## FaCMT3 mutant versus wild-type ripe strawberry fruit, negative-ion LC-MS metabolites

Full red fruit from FaCMT3 mutant lines of cultivated strawberry 'Benihoppe' was compared with wild-type full red fruit. FaCMT3 is a plant-specific chromomethylase that maintains DNA methylation at CHG sites, so its loss can alter the expression of many genes. Metabolites were profiled by reverse-phase UPLC-QTOF MS in negative-ion mode.

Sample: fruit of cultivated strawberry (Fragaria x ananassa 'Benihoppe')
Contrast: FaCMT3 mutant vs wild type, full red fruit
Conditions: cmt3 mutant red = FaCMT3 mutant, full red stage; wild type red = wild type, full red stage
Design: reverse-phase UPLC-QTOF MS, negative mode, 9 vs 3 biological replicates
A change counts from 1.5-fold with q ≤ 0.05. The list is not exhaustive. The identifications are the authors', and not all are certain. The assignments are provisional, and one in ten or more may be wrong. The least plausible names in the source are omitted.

Of 67 compounds compared, 3 were higher and 2 lower in “cmt3 mutant red” than in “wild type red”.

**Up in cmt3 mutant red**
9-HOTrE — 2.3×
9-HODE — 2.1×
Kaempferol — 1.9×

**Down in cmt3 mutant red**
Astragalin — 1.9×
1-O-Cinnamoyl-beta-D-glucose — 1.6×

The oxidized linoleic and linolenic acid derivatives 9-HODE and 9-HOTrE are higher in the mutant fruit. Kaempferol aglycone rises while its glucoside astragalin falls.